## Metabolites identified in mouse feces from an experimental autoimmune uveitis study (LC-MS)

Fresh fecal pellets were collected 21 days after induction of experimental autoimmune uveitis (EAU), an autoimmune model of eye inflammation driven largely by T cells. They came from healthy control mice, from untreated EAU mice, from EAU mice given capsaicin, and from EAU mice given capsaicin with kynurenic acid. Capsaicin is the pungent compound of chili peppers and activates the TRPV1 channel, and kynurenic acid is a product of tryptophan metabolism along the kynurenine pathway. Extracts were analysed by untargeted reversed-phase LC-MS in positive and negative ion modes, and the names here cover all groups together.

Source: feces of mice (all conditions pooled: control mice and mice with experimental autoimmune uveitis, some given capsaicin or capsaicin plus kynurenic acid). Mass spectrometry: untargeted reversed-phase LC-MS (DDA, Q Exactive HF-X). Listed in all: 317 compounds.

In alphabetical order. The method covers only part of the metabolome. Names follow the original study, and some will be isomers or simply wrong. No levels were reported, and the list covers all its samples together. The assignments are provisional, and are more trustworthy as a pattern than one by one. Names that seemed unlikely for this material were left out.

12-Ketochenodeoxycholic acid
12-Ketolithocholic acid
12alpha-Hydroxy-3-oxo-5beta-cholanoic acid
13-HODE
2-Hydroxy-3-methylbutyric acid
2-Hydroxybutyric acid
2-Hydroxyglutaric acid
2-Hydroxyisocaproic acid
2-Oxoglutaric acid
3,12-Dioxo-5beta-cholanoic acid
3,6,7-Trihydroxycholanoic acid
3-Hydroxycinnamic acid
3-Hydroxyhexadecanoic acid
3-Hydroxymyristic acid
4-Guanidinobutanoic acid
4-Pyridoxic acid
5'-Methylthioadenosine
5-Hydroxyindoleacetic acid
5-Methyluridine
6-Ketolithocholic acid
7alpha-Hydroxy-12-oxo-5beta-cholan-24-oic acid
Adenosine
Ala-Ile
Ala-Phe
Ala-Pro
Ala-Trp
Ala-Tyr
Ala-Val
Allantoin
Arg-Leu
Arg-Phe
Arg-Pro
Arginine
Asn-Leu
Asn-Phe
Asn-Pro
Asn-Tyr
Asn-Val
Asp-Ile
Asp-Phe
Asp-Pro
Asp-Tyr
Asp-Val
Azelaic acid
beta-Sitosterol
Betaine
Bilirubin
Biliverdin
Biotin
Caffeic acid
Capsaicin
CAR 10:0
CAR 14:0
CAR 16:0
CAR 18:0
CAR 18:1
CAR 18:2
CAR 3:0
CAR 4:0
CAR 5:0
CAR 6:0
Carnitine
Cer 18:0;O2/16:0
Cer 18:1;O2/16:0
Cholest-4-en-3-one
Cholesterol sulfate
Citrulline
Creatine
Creatinine
Cyclo(Ala-Pro)
Cyclo(Ile-Ala) or Cyclo(Leu-Ala)
Cyclo(Leu-Phe)
Cyclo(Leu-Pro)
Cyclo(Phe-Pro)
Cyclo(Pro-Trp)
Cytosine
Daidzein 4'-sulfate
Deoxyadenosine
Deoxycarnitine
Deoxycholic acid
Deoxyguanosine
Deoxyinosine
Deoxyuridine
Dihomo-gamma-linolenic acid
Dihydrocaffeic acid
Dihydrodaidzein
Dihydroferulic acid
Docosahexaenoic acid
Docosapentaenoic acid
Enterodiol
Enterolactone
FA 18:1;O
FA 18:2
FA 20:3
Ferulic acid
gamma-Glu-Leu
gamma-Glu-Phe
gamma-Glu-Val
Genistin
Gln-Ile
Gln-Leu
Gln-Met
Gln-Phe
Gln-Pro
Gln-Val
Glu-Leu
Glu-Phe
Glu-Pro
Glu-Val
Gluconic acid
Glucose
Glucuronic acid
Glutamic acid
Glutamine
Glutarylcarnitine
Gly-Ile
Gly-Leu
Gly-Phe
Gly-Pro
Gly-Trp
Gly-Tyr
Gly-Val
Glycerophosphoinositol
Glycitein
Guanine
Guanosine
Heme
Hippuric acid
His-Ile
His-Phe
His-Pro
His-Val
Histamine
Hypoxanthine
Ile-Glu
Ile-Gly or Leu-Gly
Ile-Ile
Ile-Lys
Ile-Phe
Ile-Pro
Ile-Thr
Ile-Tyr
Ile-Val
Imidazolepropionic acid
Indole-3-acetic acid
Indole-3-carboxaldehyde
Indolelactic acid
Indoxyl sulfate
Inositol
Isoleucine
Isovalerylglycine
Kynurenic acid
Lactic acid
Lactobacillic acid
Leu-Ala
Leu-Arg
Leu-Asn
Leu-Gln
Leu-Phe
Leu-Pro
Leu-Trp
Leu-Tyr
Leu-Val
Lithocholic acid
LPC 15:0
LPC 16:0
LPC 16:1
LPC 17:0
LPC 18:0
LPC 18:1
LPC 18:2
LPC 20:3
LPC 20:4
LPC 22:6
LPC O-16:0
LPC O-18:0
LPE 15:0
LPE 16:0
LPE 16:1
LPE 17:0
LPE 18:0
LPE 18:1
LPE 18:2
LPE 20:4
LPE 22:6
LPG 16:0
LPG 18:1
Lys-Leu
Lys-Phe
Lys-Val
Lysine
Malic acid
Mannitol
Met-Pro
Met-Val
Methionine
MG 18:2
Monoketocholic acid
N-Acetylaspartic acid
N-Acetylcadaverine
N-Acetylglucosamine
N-Acetylglutamic acid
N-Acetylhistamine
N-Acetylleucine
N-Acetylmethionine
N-Acetylmuramic acid
N-Acetylneuraminic acid
N-Acetylphenylalanine
N-Acetylputrescine
N-Acetylthreonine
N-Acetyltryptophan
N-Acetyltyrosine
N-Acetylvaline
N2-Acetyllysine
N6,N6,N6-Trimethyllysine
N8-Acetylspermidine
Nicotinic acid
Oleamide
Oleoyl ethanolamide
Ornithine
Orotic acid
p-Cresol sulfate
Palmitamide
Palmitoylethanolamide
Pantetheine
Pantoic acid
Pantothenic acid
PC 16:0_16:0
PC 16:0_18:2
PC 16:0_22:6
PC 18:0_18:2
PC 18:0_22:6
Phe-Ala
Phe-Glu
Phe-Pro
Phe-Thr
Phe-Val
Phenethylamine
Phenol sulfate
Phenylacetylglycine
Phenyllactic acid
Pheophorbide A
Phytosphingosine
PI 18:0_20:4
Picolinic acid
Pipecolic acid
Pro-Hyp
Pro-Leu
Pro-Tyr
Proline
Protoporphyrin IX
Pseudouridine
Pyridoxine
Pyroglutamic acid
Riboflavin
Sebacic acid
Ser-Leu
Ser-Phe
Ser-Pro
Ser-Tyr
Ser-Val
SM 18:1;O2/18:0
SM 34:1;O2
Soyasapogenol A
Soyasapogenol B
Spermidine
Sphinganine
Stearoyl ethanolamide
Stercobilin
Suberic acid
Succinic acid
Taurine
Taurochenodeoxycholic acid
Taurolithocholic acid
Thiamine
Thr-Glu
Thr-Leu
Thr-Phe
Thr-Pro
Thr-Trp
Thr-Tyr
Thr-Val
Threonine
Thymidine
Thymine
Trehalose
Trigonelline
Trp-Gly
Trp-Leu
Trp-Met
Trp-Phe
Trp-Thr
Trp-Val
Tryptamine
Tryptophan
Tyr-Phe
Tyr-Pro
Uric acid
Uridine
Urobilin
Urocanic acid
Ursocholic acid
Val-Arg
Val-Gln
Val-Glu
Val-Gly
Val-His
Val-Leu
Val-Met
Val-Pro
Val-Tyr
Val-Val
Valine
Xanthine
Xanthosine
Xanthurenic acid
Xylose

Much of the list comes from gut microbes or the chow rather than from the host. Examples are secondary bile acids such as deoxycholic and lithocholic acid, soy isoflavones and their derivatives (daidzein sulfate, dihydrodaidzein, glycitein), the lignan metabolites enterodiol and enterolactone, chlorophyll-derived pheophorbide A, and the bilirubin breakdown products urobilin and stercobilin. Capsaicin and kynurenic acid were given to some groups, so their detection may partly reflect dosing.